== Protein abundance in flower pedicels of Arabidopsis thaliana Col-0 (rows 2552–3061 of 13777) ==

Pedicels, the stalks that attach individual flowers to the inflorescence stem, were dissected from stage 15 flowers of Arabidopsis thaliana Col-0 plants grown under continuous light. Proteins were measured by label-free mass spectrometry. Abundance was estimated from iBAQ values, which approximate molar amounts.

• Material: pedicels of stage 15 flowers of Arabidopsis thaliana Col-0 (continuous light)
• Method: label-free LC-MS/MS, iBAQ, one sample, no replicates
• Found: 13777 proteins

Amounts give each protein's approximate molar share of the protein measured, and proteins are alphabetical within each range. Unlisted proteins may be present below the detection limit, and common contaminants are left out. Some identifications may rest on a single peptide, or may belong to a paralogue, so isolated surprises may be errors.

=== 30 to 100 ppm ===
symbol	protein
4CLL7	4-coumarate--CoA ligase-like 7
AAE15	Long-chain-fatty-acid--[acyl-carrier-protein] ligase AEE15, chloroplastic
AAK6	Adenylate kinase isoenzyme 6 homolog
AAO	L-ascorbate oxidase
AAP19-1	AP-1 complex subunit sigma-1
AAPT2	Choline/ethanolaminephosphotransferase 2
ABC1K8	Protein ACTIVITY OF BC1 COMPLEX KINASE 8, chloroplastic
ABCB1	ABC transporter B family member 1
ABCF3	ABC transporter F family member 3
ABCF4	ABC transporter F family member 4
ABCG11	ABC transporter G family member 11
AGD7	ADP-ribosylation factor GTPase-activating protein AGD7
AGD9	Probable ADP-ribosylation factor GTPase-activating protein AGD9
AGM1	Arabinogalactan O-methyltransferase 1
AHASS1	Acetolactate synthase small subunit 1, chloroplastic
AHB2	Anaerobic nitrite reductase AHB2
AHL3	AT-hook motif nuclear-localized protein 3
AKR4C8	Aldo-keto reductase family 4 member C8
ALDH3I1	Aldehyde dehydrogenase family 3 member I1, chloroplastic
ALY3	THO complex subunit 4C
AOC3	Allene oxide cyclase 3, chloroplastic
APG3	Peptide chain release factor APG3, chloroplastic
APK1	Adenylyl-sulfate kinase 1, chloroplastic
APL3	Glucose-1-phosphate adenylyltransferase large subunit 3, chloroplastic
ARAC10	Rac-like GTP-binding protein ARAC10
ARP2	Large ribosomal subunit protein uL3y
ASA2	Anthranilate synthase alpha subunit 2, chloroplastic
ASD1	Alpha-L-arabinofuranosidase 1
ASN3	Asparagine synthetase [glutamine-hydrolyzing] 3
At1g01630	Putative polyphosphoinositide binding protein
At1g02150	Pentatricopeptide repeat-containing protein At1g02150
AT1G03220	
At1g04850	UBA domain-containing protein
At1g05350	Ubiquitin-like modifier-activating enzyme 5
At1g05720	Selenoprotein F
At1g07040	2-oxoadipate dioxygenase/decarboxylase, chloroplastic
At1g07080	At1g07080/F10K1_15
At1g07360	Zinc finger CCCH domain-containing protein 4
At1g08370	mRNA-decapping enzyme-like protein
At1g10510	Emb2004
At1g14650	Probable splicing factor 3A subunit 1
At1g16790	At1g16790
At1g18060	Uncharacterized protein
At1g18250	Thaumatin-like protein
AT1G20225	
At1g21065	Uncharacterized protein At1g21065
At1g21080	At1g21080/T22I11_9
At1g21500	(thale cress) hypothetical protein
At1g21670	(thale cress) hypothetical protein
At1g21680	DPP6 N-terminal domain-like protein
At1g22200	Endoplasmic reticulum vesicle transporter protein
At1g26460	Pentatricopeptide repeat-containing protein At1g26460, mitochondrial
At1g26690	Transmembrane emp24 domain-containing protein p24delta9
At1g27190	Probable inactive receptor kinase At1g27190
At1g28350	Tyrosine--tRNA ligase 2, cytoplasmic
At1g29040	50S ribosomal protein L34
At1g29370	GBF-interacting protein 1 N-terminal domain-containing protein
At1g31730	AP-4 complex subunit epsilon
At1g32410	Vacuolar protein sorting-associated protein 55 homolog
At1g33170	Probable methyltransferase PMT18
AT1G45688	
AT1G48860	
At1g50450	Saccharopine dehydrogenase NADP binding domain-containing protein
At1g51160	Trafficking protein particle complex subunit
At1g55090	Glutamine-dependent NAD(+) synthetase
At1g55840	At1g55840/F14J16_2
At1g55890	Small ribosomal subunit protein mS78 (rPPR3a)
At1g56700	Peptidase C15, pyroglutamyl peptidase I-like protein
At1g57770	FAD/NAD(P)-binding oxidoreductase family protein
At1g61730	Probable transcription factor At1g61730
At1g63290	Ribulose-phosphate 3-epimerase
At1g63610	Uncharacterized protein
At1g66070	Eukaryotic translation initiation factor 3 subunit J
At1g66250	Glucan endo-1,3-beta-glucosidase 2
At1g67360	REF/SRPP-like protein At1g67360
At1g67680	Signal recognition particle subunit SRP72
At1g67950	RRM domain-containing protein
At1g69030	BSD domain-containing protein
At1g73180	Eukaryotic translation initiation factor 2A
At1g74640	Alpha/beta-Hydrolases superfamily protein
At1g76810	Translation initiation factor IF-2 like protein
At1g79990	Coatomer subunit beta'-1
AT2G04039	
At2g07360	Uncharacterized protein At2g07360
At2g14835	Expressed protein
At2g16940	At2g16940
At2g18510	Splicing factor 3B subunit 4
At2g18990	Thioredoxin domain-containing protein 9 homolog
At2g20280	Zinc finger CCCH domain-containing protein 21
At2g20690	Riboflavin synthase
At2g22795	Uncharacterized protein
At2g23090	Uncharacterized protein At2g23090
At2g23390	Uncharacterized protein
At2g24580	Probable sarcosine oxidase
At2g25310	ER membrane protein complex subunit-like protein (DUF2012)
At2g26730	Probable inactive receptor kinase At2g26730
At2g29300	Tropinone reductase homolog At2g29300
AT2G30000	
AT2G32090	
At2g34160	Uncharacterized protein At2g34160
At2g34560	(thale cress) hypothetical protein
At2g42310	Uncharacterized protein
At2g42710	Uncharacterized protein At2g42710
At2g45060	Alanine-tRNA ligase
At2g47010	Calcium/calcium/calmodulin-dependent Serine/Threonine-kinase
AT2G47960	
At2g47970	NPL4-like protein 2
At3g02770	Putative 4-hydroxy-4-methyl-2-oxoglutarate aldolase 1
At3g03150	(thale cress) hypothetical protein
At3g04780	PITH domain-containing protein At3g04780
At3g05280	Protein YIP
At3g06035	Uncharacterized GPI-anchored protein At3g06035
At3g07470	DUF538 family protein
AT3G07720	
At3g08943	ARM repeat superfamily protein
AT3G11070	
At3g15810	Protein LURP-one-related 12
At3g16850	Pectin lyase-like superfamily protein
At3g17130	Plant invertase/pectin methylesterase inhibitor superfamily protein
At3g17380	TRAF-like family protein
At3g17930	DAC
At3g19340	Aminopeptidase (DUF3754)
At3g20100	Uncharacterized protein
At3g20680	(thale cress) hypothetical protein
At3g23450	Uncharacterized protein At3g23450
At3g25150	AT3g25150/MJL12_9
At3g32930	6,7-dimethyl-8-ribityllumazine synthase
At3g45190	SIT4 phosphatase-associated family protein
At3g47910	USP domain-containing protein
At3g50520	Phosphoglycerate mutase-like protein 4
AT3G50590	
At3g51050	FG-GAP repeat-containing protein
At3g52990	Pyruvate kinase
At3g53180	Nodulin / glutamate-ammonia ligase-like protein
At3g54760	Dentin sialophosphoprotein-like protein
At3g56060	Glucose-methanol-choline oxidoreductase N-terminal domain-containing protein
At3g59980	(thale cress) hypothetical protein
At3g60340	Palmitoyl-protein thioesterase 1
At3g60810	(thale cress) hypothetical protein
At3g62310	Probable pre-mRNA-splicing factor ATP-dependent RNA helicase DEAH2
At3g62560	small monomeric GTPase
At4g02360	T14P8.17
AT4G10060	
At4g12590	ER membrane protein complex subunit 3
At4g13350	Uncharacterized protein AT4g13350
At4g14100	Uncharacterized protein At4g14100
At4g14360	Probable methyltransferase PMT3
At4g15545	Uncharacterized protein At4g15545
At4g15790	Uncharacterized protein
At4g17610	tRNA (guanosine(18)-2'-O)-methyltransferase TARBP1
AT4G20760	
At4g23620	Ribosomal protein L25/Gln-tRNA synthetase, anti-codon-binding domain-containing protein
At4g23760	CHCH domain-containing protein
AT4G23820	
At4g24330	At4g24330
At4g26620	Sucrase-like protein
At4g29700	Uncharacterized protein
At4g30310	FGGY carbohydrate kinase domain-containing protein
AT4G30996	
At4g33640	Costars family protein At4g33640
At4g33760	Aspartate--tRNA ligase, chloroplastic/mitochondrial
At4g34150	At4g34150
At4g35785	RNA-binding (RRM/RBD/RNP motifs) family protein
At4g36750	Probable NAD(P)H dehydrogenase (quinone) FQR1-like 2
At4g37210	Tetratricopeptide SHNi-TPR domain-containing protein
At4g38225	Glycerol kinase
AT4G39040	
At4g39680	SAP domain-containing protein
At5g01010	Uncharacterized protein At5g01010
At5g02740	Uncharacterized protein At5g02740
At5g03345	Membrane magnesium transporter
At5g03430	FAD synthase
At5g06900	CYP93D1
AT5G08580	
At5g08650	Translation factor GUF1 homolog, chloroplastic
At5g09620	Octicosapeptide/Phox/Bem1p family protein
At5g10460	At5g10460
At5g11680	Classical AGP protein
At5g11890	EMB3135
At5g13140	Pollen Ole e 1 allergen and extensin family protein
At5g14790	TOG domain-containing protein
At5g15910	NAD(P)-binding Rossmann-fold superfamily protein
At5g18970	(thale cress) hypothetical protein
At5g19240	Uncharacterized GPI-anchored protein At5g19240
At5g22020	At5g22020
At5g23535	(thale cress) hypothetical protein
At5g23890	AT5G23890 protein
At5g25940	Nodulin-like protein
At5g27450	Mevalonate kinase
At5g28040	Probable transcription factor At5g28040
At5g37475	Eukaryotic translation initiation factor 3 subunit J
AT5G40490	
AT5G42070	
At5g45170	Haloacid dehalogenase-like hydrolase (HAD) superfamily protein
At5g46580	Pentatricopeptide repeat-containing protein At5g46580, chloroplastic
At5g55530	(thale cress) hypothetical protein
At5g57040	VOC domain-containing protein
At5g57170	L-dopachrome isomerase
At5g57330	glucose-6-phosphate 1-epimerase
At5g58030	Trafficking protein particle complex subunit
At5g58110	AT5g58110/k21l19_90
At5g59730	Exocyst subunit Exo70 family protein
At5g61970	Signal recognition particle subunit SRP68
At5g62140	Uncharacterized protein At5g62140
At5g65750	2-oxoglutarate dehydrogenase, E1 component
At5g67130	PI-PLC X domain-containing protein At5g67130
ATG3	Autophagy-related protein 3
ATTI4	Defensin-like protein 196
AUX1	Auxin transporter protein 1
AVPL1	Pyrophosphate-energized membrane proton pump 2
BAS	Beta-amyrin synthase
BCAT5	Branched-chain-amino-acid aminotransferase 5, chloroplastic
BCE2	Lipoamide acyltransferase component of branched-chain alpha-keto acid dehydrogenase complex, mitochondrial
BGAL1	Beta-galactosidase 1
BGLU42	Beta-glucosidase 42
BRO1	Vacuolar-sorting protein BRO1
BSK1	Serine/threonine-protein kinase BSK1
BSK2	Serine/threonine-protein kinase BSK2
BXL2	Probable beta-D-xylosidase 2
CAND7	Protein CANDIDATE G-PROTEIN COUPLED RECEPTOR 7
CB5-A	Cytochrome b5 isoform A
CCS	Copper chaperone for superoxide dismutase, chloroplastic/cytosolic
CDC5	Cell division cycle 5-like protein
CESA3	Cellulose synthase A catalytic subunit 3 [UDP-forming]
CHLG	Chlorophyll synthase, chloroplastic
CIA1	Protein CIA1
CKA2	Casein kinase II subunit alpha-2
CKS2	Cyclin-dependent kinases regulatory subunit 2
CML12	Calmodulin-like protein 12
COV1	Protein CONTINUOUS VASCULAR RING 1
CPA	N-carbamoylputrescine amidase
CPN10-1	10 kDa chaperonin 1, chloroplastic
CPN60B3	Chaperonin 60 subunit beta 3, chloroplastic
CPP1	Protein CHAPERONE-LIKE PROTEIN OF POR1, chloroplastic
CPSF73-I	Cleavage and polyadenylation specificity factor subunit 3-I
CRWN1	Protein CROWDED NUCLEI 1
CSP1	Cold shock protein 1
CSP4	Cold shock domain-containing protein 4
CUL1	Cullin-1
CXE12	Probable carboxylesterase 12
CXE8	Probable carboxylesterase 8
CYP18-1	Peptidyl-prolyl cis-trans isomerase CYP18-1
CYP71	Peptidyl-prolyl cis-trans isomerase CYP71
CYP71B2	Cytochrome P450 71B2
CYP71B26	Cytochrome P450 71B26
CYP74A	Allene oxide synthase, chloroplastic
CYP97B3	Cytochrome P450 97B3, chloroplastic
CYP97C1	Carotene epsilon-monooxygenase, chloroplastic
DEGP5	Protease Do-like 5, chloroplastic
DEK4	DEK domain-containing chromatin-associated protein 4
DF1	Trihelix transcription factor DF1
DHAR2	Glutathione S-transferase DHAR2
DIR13	Dirigent protein 13
DIR14	Dirigent protein 14
DSK2A	Ubiquitin domain-containing protein DSK2a
EBM	Mannosylglycoprotein endo-beta-mannosidase
ECH2	Enoyl-CoA hydratase 2, peroxisomal
EGY2	Probable zinc metalloprotease EGY2, chloroplastic
EIF(ISO)4G1	Eukaryotic translation initiation factor isoform 4G-1
EIF4B2	Eukaryotic translation initiation factor 4B2
EMB2369	Leucine--tRNA ligase, chloroplastic/mitochondrial
EMB2768	Tyrosine--tRNA ligase, chloroplastic/mitochondrial
EPSIN1	Clathrin interactor EPSIN 1
ERABP1	Auxin-binding protein 1
ERDJ2A	DnaJ protein ERDJ2A
ETFA	Electron transfer flavoprotein subunit alpha, mitochondrial
ETFB	Electron transfer flavoprotein subunit beta, mitochondrial
EXPA8	Expansin-A8
FAD2	Delta(12)-fatty-acid desaturase
FAH2	Dihydroceramide fatty acyl 2-hydroxylase FAH2
FAX1	Protein FATTY ACID EXPORT 1, chloroplastic
FBA4	Fructose-bisphosphate aldolase 4, cytosolic
FHY	Bifunctional riboflavin kinase/FMN phosphatase
FKBP20-2	Peptidyl-prolyl cis-trans isomerase FKBP20-2, chloroplastic
FSD3	Superoxide dismutase [Fe] 3, chloroplastic
FTSH3	ATP-dependent zinc metalloprotease FTSH 3, mitochondrial
FTSH4	ATP-dependent zinc metalloprotease FTSH 4, mitochondrial
GALAK	Galacturonokinase
GAMMA-ADR	AP-1 complex subunit gamma-1
GAPC2	Glyceraldehyde-3-phosphate dehydrogenase GAPC2, cytosolic
GAPCP1	Glyceraldehyde-3-phosphate dehydrogenase GAPCP1, chloroplastic
GASA14	Gibberellin-regulated protein 14
GATC	Glutamyl-tRNA(Gln) amidotransferase subunit C, chloroplastic/mitochondrial
GAUT1	Polygalacturonate 4-alpha-galacturonosyltransferase
GDPD5	Glycerophosphodiester phosphodiesterase GDPD5
GEBPL	GLABROUS1 enhancer-binding protein-like
GER2	Putative GDP-L-fucose synthase 2
GGPPS1	Heterodimeric geranylgeranyl pyrophosphate synthase large subunit 1, chloroplastic
GIF2	GRF1-interacting factor 2
GLX2-4	Probable hydroxyacylglutathione hydrolase 2, chloroplastic
GPP1	(DL)-glycerol-3-phosphatase 1, mitochondrial
GPP2	(DL)-glycerol-3-phosphatase 2
GPX8	Probable glutathione peroxidase 8
GRXS14	Monothiol glutaredoxin-S14, chloroplastic
GSTU27	Glutathione S-transferase U27
GT7	Putative glycosyltransferase 7
GULLO3	L-gulonolactone oxidase 3
GYRA	DNA gyrase subunit A, chloroplastic/mitochondrial
HISN1A	ATP phosphoribosyltransferase 1, chloroplastic
HMGA	HMG-Y-related protein A
HMGB3	High mobility group B protein 3
HO1	Heme oxygenase 1, chloroplastic
HSP70-16	Heat shock 70 kDa protein 16
IDH6	Isocitrate dehydrogenase [NAD] catalytic subunit 6, mitochondrial
ILA	Protein ILITYHIA
IMPA4	Importin subunit alpha-4
IPMS1	2-isopropylmalate synthase 1, chloroplastic
ITPK1	Inositol-tetrakisphosphate 1-kinase 1
IVD	Isovaleryl-CoA dehydrogenase, mitochondrial
JAR1	Jasmonoyl--L-amino acid synthetase JAR1
KAPP	Protein phosphatase 2C 70
KIN1	Stress-induced protein KIN1
LECRKS2	Receptor like protein kinase S.2
LGALDH	L-galactose dehydrogenase
LSF1	Phosphoglucan phosphatase LSF1, chloroplastic
LTD	Protein LHCP TRANSLOCATION DEFECT
LTP7	Non-specific lipid-transfer protein 7
MCCA	Methylcrotonoyl-CoA carboxylase subunit alpha, mitochondrial
MDAR4	Monodehydroascorbate reductase 4, peroxisomal
MDH2	Malate dehydrogenase 2, cytoplasmic
MENB	1,4-dihydroxy-2-naphthoyl-CoA synthase, peroxisomal
MGL	Methionine gamma-lyase
MKK1	Mitogen-activated protein kinase kinase 1
MORF5	Multiple organellar RNA editing factor 5, chloroplastic/mitochondrial
MOS11	Protein MODIFIER OF SNC1 11
MRS2-11	Magnesium transporter MRS2-11, chloroplastic
MSRB1	Peptide methionine sulfoxide reductase B1, chloroplastic
NANMT1	Nicotinate N-methyltransferase 1
NAT6	Nucleobase-ascorbate transporter 6
ndhF	NAD(P)H-quinone oxidoreductase subunit 5, chloroplastic
ndhJ	NAD(P)H-quinone oxidoreductase subunit J, chloroplastic
ndhN	NAD(P)H-quinone oxidoreductase subunit N, chloroplastic
NFS2	Cysteine desulfurase 1, chloroplastic
NFYC1	Nuclear transcription factor Y subunit C-1
NIFU1	NifU-like protein 1, chloroplastic
NIFU4	NifU-like protein 4, mitochondrial
NLP2	Deaminated glutathione amidase, chloroplastic/cytosolic
NMT1	Phosphoethanolamine N-methyltransferase 1
NOP5-1	Probable nucleolar protein 5-1
NPF2.10	Protein NRT1/ PTR FAMILY 2.10
NPSN13	Novel plant SNARE 13
NQR	
NRPB5A	DNA-directed RNA polymerases II and IV subunit 5A
NUDT19	Nudix hydrolase 19, chloroplastic
NUP98A	Nuclear pore complex protein NUP98A
OEP80	Outer envelope protein 80, chloroplastic
OVA1	Methionine--tRNA ligase, chloroplastic/mitochondrial
OVA7	Serine--tRNA ligase, chloroplastic/mitochondrial
P4H10	Probable prolyl 4-hydroxylase 10
P4H2	Prolyl 4-hydroxylase 2
P4H9	Probable prolyl 4-hydroxylase 9
P58IPK	DnaJ protein P58IPK homolog
P67	Pentatricopeptide repeat-containing protein At4g16390, chloroplastic
PABN1	Polyadenylate-binding protein 1
PAE2	Proteasome subunit alpha type-5-B
PCO3	Plant cysteine oxidase 3
PDAT1	Phospholipid:diacylglycerol acyltransferase 1
PDIL5-1	Protein disulfide-isomerase 5-1
PDIL5-4	Protein disulfide-isomerase 5-4
PDK	[Pyruvate dehydrogenase (acetyl-transferring)] kinase, mitochondrial
PDLP3	Plasmodesmata-located protein 3
PDX12	Pyridoxal 5'-phosphate synthase-like subunit PDX1.2
PDX2	Probable pyridoxal 5'-phosphate synthase subunit PDX2
PER3	Peroxidase 3
PER30	Peroxidase 30
PER31	Peroxidase 31
PER66	Peroxidase 66
PER71	Peroxidase 71
PES1	Phytyl ester synthase 1, chloroplastic
PEX14	Peroxisomal membrane protein PEX14
PEX7	Peroxisome biogenesis protein 7
PFD4	Prefoldin subunit 4
PFK5	ATP-dependent 6-phosphofructokinase 5, chloroplastic
PGD1	6-phosphogluconate dehydrogenase, decarboxylating 1, chloroplastic
PGDH3	D-3-phosphoglycerate dehydrogenase 3, chloroplastic
PHOT1	Phototropin-1
PHOT2	Phototropin-2
PIP	Proline iminopeptidase
PIRL4	Plant intracellular Ras-group-related LRR protein 4
PIRL9	Plant intracellular Ras-group-related LRR protein 9
PKP3	Plastidial pyruvate kinase 3, chloroplastic
PLSP1	Chloroplast processing peptidase
PLT5	Polyol transporter 5
PME34	Probable pectinesterase/pectinesterase inhibitor 34
PMRT15	Protein arginine N-methyltransferase 1.5
PP16-2	16 kDa phloem protein 2
PP2A8	Protein PHLOEM PROTEIN 2-LIKE A8
PP2AB1	Serine/threonine protein phosphatase 2A 55 kDa regulatory subunit B alpha isoform
PP2AB2	Serine/threonine protein phosphatase 2A 55 kDa regulatory subunit B beta isoform
PPA5	Soluble inorganic pyrophosphatase 5
PPC4-2	Probable protein phosphatase 2C 21
PPDK	Pyruvate, phosphate dikinase 1, chloroplastic
PRL1	Protein pleiotropic regulatory locus 1
PRMT11	Protein arginine N-methyltransferase 1.1
PRMT13	Probable histone-arginine methyltransferase 1.3
PRMT14	Probable histone-arginine methyltransferase 1.4
PRP8A	Pre-mRNA-processing-splicing factor 8A
PSAT2	Phosphoserine aminotransferase 2, chloroplastic
PSD3	Phosphatidylserine decarboxylase proenzyme 3
PTAC10	Protein PLASTID TRANSCRIPTIONALLY ACTIVE 10
PTAC12	Protein PLASTID TRANSCRIPTIONALLY ACTIVE 12, chloroplastic
PTEN2A	Phosphatidylinositol 3,4,5-trisphosphate 3-phosphatase and protein-tyrosine-phosphatase PTEN2A
PTI12	PTI1-like tyrosine-protein kinase 2
PUMP5	Mitochondrial uncoupling protein 5
PURA1	Transcription factor Pur-alpha 1
PXG4	Probable peroxygenase 4
PXN	Peroxisomal nicotinamide adenine dinucleotide carrier
PYD2	Dihydropyrimidinase
QUA2	Probable pectin methyltransferase QUA2
QUA3	Probable pectin methyltransferase QUA3
RABA1B	Ras-related protein RABA1b
RABA2A	Ras-related protein RABA2a
RABB1B	Ras-related protein RABB1b
RABF2B	Ras-related protein RABF2b
RABG3C	Ras-related protein RABG3c
RACK1B	Small ribosomal subunit protein RACK1y
RAD23A	Probable ubiquitin receptor RAD23a
RAD52-1	DNA repair RAD52-like protein 1, mitochondrial
RALFL34	Protein RALF-like 34
RBG3	Glycine-rich RNA-binding protein 3, mitochondrial
RBP47B'	Polyadenylate-binding protein RBP47B'
REM19	B3 domain-containing protein REM19
RER1B	Protein RER1B
RGGA	RGG repeats nuclear RNA binding protein A
RHIP1	RGS1-HXK1-interacting protein 1
RHM3	Trifunctional UDP-glucose 4,6-dehydratase/UDP-4-keto-6-deoxy-D-glucose 3,5-epimerase/UDP-4-keto-L-rhamnose-reductase RHM3
RIC7	
RKL1	Probable inactive receptor kinase At1g48480
RLK902	Probable inactive receptor kinase RLK902
RNJ	Ribonuclease J
RNS2	Ribonuclease 2
RPA2A	Replication protein A 32 kDa subunit A
RPL10AC	Large ribosomal subunit protein uL1x
RPL27AC	Large ribosomal subunit protein uL15x
RPL9D	Large ribosomal subunit protein uL6x
RPN9A	26S proteasome non-ATPase regulatory subunit 13 homolog A
rpoB	DNA-directed RNA polymerase subunit beta
RPP1C	Large ribosomal subunit protein P1y
RPS21C	Small ribosomal subunit protein eS21y
RRA3	Arabinosyltransferase RRA3
RTNLB5	Reticulon-like protein B5
SAC7	Phosphoinositide phosphatase SAC7
SAD2	Importin beta-like SAD2
SAMC1	S-adenosylmethionine carrier 1, chloroplastic/mitochondrial
SARD4	Protein SAR DEFICIENT 4
SBE2.1	1,4-alpha-glucan-branching enzyme 2-1, chloroplastic/amyloplastic
SBT4.14	Subtilisin-like protease SBT4.14
SDR2b	Short-chain dehydrogenase/reductase 2b
SE	Serrate RNA effector molecule
SEC23B	Protein transport protein SEC23 B
SEC24C	Protein transport protein SEC24 C
SEC8	Exocyst complex component SEC8
SG1	protein SLOW GREEN 1, chloroplastic
SKP1B	SKP1-like protein 1B
sks17	
SOQ1	Protein SUPPRESSOR OF QUENCHING 1, chloroplastic
SPDSYN2	Spermidine synthase 2
SPP	Stromal processing peptidase, chloroplastic
SRX	Sulfiredoxin, chloroplastic/mitochondrial
SSL3	Protein STRICTOSIDINE SYNTHASE-LIKE 3
SSL4	Protein STRICTOSIDINE SYNTHASE-LIKE 4
STN7	Serine/threonine-protein kinase STN7, chloroplastic
STN8	Serine/threonine-protein kinase STN8, chloroplastic
STR18	Thiosulfate sulfurtransferase 18
STR4A	Rhodanese-like domain-containing protein 4A, chloroplastic
STT3B	Dolichyl-diphosphooligosaccharide--protein glycosyltransferase subunit STT3B
SYT5	Synaptotagmin-5
TAT	Tyrosine aminotransferase
TATA	Sec-independent protein translocase protein TATA, chloroplastic
TBL40	Protein trichome birefringence-like 40
TDX	TPR repeat-containing thioredoxin TDX
TED6	Protein TRACHEARY ELEMENT DIFFERENTIATION-RELATED 6
TET6	Tetraspanin-6
TFCB	Tubulin-folding cofactor B
TIC20-II	Protein TIC 20-II, chloroplastic
TIC22L	Protein TIC 22-like, chloroplastic
TIF3D1	Eukaryotic translation initiation factor 3 subunit D
TIM17-2	Mitochondrial import inner membrane translocase subunit TIM17-2
TIM44-2	Mitochondrial import inner membrane translocase subunit TIM44-2
TKPR2	Tetraketide alpha-pyrone reductase 2
TMK4	Receptor-like kinase TMK4
TMN2	Transmembrane 9 superfamily member 2
TOL1	TOM1-like protein 1
TOL2	TOM1-like protein 2
TOM5	Mitochondrial import receptor subunit TOM5 homolog
TOPP1	Serine/threonine-protein phosphatase PP1 isozyme 1
TPR3	
TRPA1	Tryptophan synthase alpha chain
UBA2C	UBP1-associated protein 2C
UBC14	Ubiquitin-conjugating enzyme E2 14
UBC27	Ubiquitin-conjugating enzyme E2 27
UBC3	Ubiquitin-conjugating enzyme E2 3
UBC30	Ubiquitin-conjugating enzyme E2 30
UBC4	Ubiquitin-conjugating enzyme E2 4
UGLYAH	(S)-ureidoglycine aminohydrolase
UGT72B1	UDP-glycosyltransferase 72B1
UGT74E2	UDP-glycosyltransferase 74E2
UGT78D2	Flavonol 3-O-glucosyltransferase
UGT79B2	UDP-glycosyltransferase 79B2
UPF1	Regulator of nonsense transcripts 1 homolog
VHA-a2	V-type proton ATPase subunit a2
VPS53	Vacuolar protein sorting-associated protein 53 A
VSR1	Vacuolar-sorting receptor 1
VTE6	Protein VTE6, chloroplastic
WAT1	Protein WALLS ARE THIN 1
WLIM2B	LIM domain-containing protein WLIM2b
WLIN2A	LIM domain-containing protein WLIM2a
WSD2	Wax ester synthase/diacylglycerol acyltransferase 2
XK1	D-ribulose kinase
XXT5	Probable xyloglucan 6-xylosyltransferase 5